Title: 2-Hydroxyeicosanoic acid

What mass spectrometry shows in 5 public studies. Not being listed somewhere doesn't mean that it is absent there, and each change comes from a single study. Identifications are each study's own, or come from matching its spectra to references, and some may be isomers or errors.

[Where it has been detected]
• blood plasma (Homo sapiens)  4 studies
• cecal content (Rattus norvegicus)  1 study
• blood serum (Rattus norvegicus)  1 study